# Terpenes in berries of the Muscat table grape Italia (Vitis vinifera) at the onset of ripening

Berries of the moderately Muscat-flavoured table grape cultivar Italia were sampled at stage EL35, when berries begin to colour and soften. Juice from ground berries was analysed by headspace solid-phase microextraction GC-MS for monoterpenes, the compounds behind Muscat aroma. Terpenes occur both as free volatiles and as non-volatile glycosides that release aroma on hydrolysis. Here the free and glycoside-bound forms are pooled.

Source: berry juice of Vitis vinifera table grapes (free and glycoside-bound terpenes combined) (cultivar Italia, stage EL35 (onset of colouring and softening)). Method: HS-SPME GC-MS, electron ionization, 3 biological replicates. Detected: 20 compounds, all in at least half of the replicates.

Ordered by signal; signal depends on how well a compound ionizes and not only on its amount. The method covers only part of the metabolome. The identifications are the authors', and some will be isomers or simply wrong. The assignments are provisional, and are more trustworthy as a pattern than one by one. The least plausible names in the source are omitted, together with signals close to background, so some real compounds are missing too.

Geraniol
Linalool
Nerol
Limonene
trans-beta-Ocimene
Nerol oxide
Terpinolene
cis-Isogeraniol
Citronellol
alpha-Terpineol
Geranial
Myrcene
Terpinen-4-ol
Geranic acid
cis-beta-Ocimene
Phellandrene
(E,Z)-Allo-ocimene
Allo-ocimene
cis-Linalool oxide (furanoid)
trans-Linalool oxide (furanoid)